Title: PC P-18:1_20:4

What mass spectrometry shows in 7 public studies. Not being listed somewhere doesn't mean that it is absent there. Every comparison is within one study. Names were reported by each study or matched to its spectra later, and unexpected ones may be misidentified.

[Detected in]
blood plasma (Homo sapiens)  3 studies
blood serum (Homo sapiens)  2 studies
HK-2 cells (Homo sapiens)  1 study
blood plasma (Homo sapiens with Trypanosoma brucei)  1 study
blood serum (Rattus norvegicus)  1 study